# TG 18:1_18:2_22:5

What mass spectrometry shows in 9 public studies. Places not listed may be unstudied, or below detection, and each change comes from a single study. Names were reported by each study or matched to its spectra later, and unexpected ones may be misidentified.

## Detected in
• kidney marrow (Danio rerio)  1 study
• blood plasma (Homo sapiens)  1 study
• skin wound (Mus musculus)  1 study
• heart (Mus musculus)  1 study
• blood plasma (Mus musculus)  1 study
• milk (Mus musculus)  1 study
• liver (Mus musculus)  1 study
• kidney (Mus musculus)  1 study
• liver (Sus scrofa)  1 study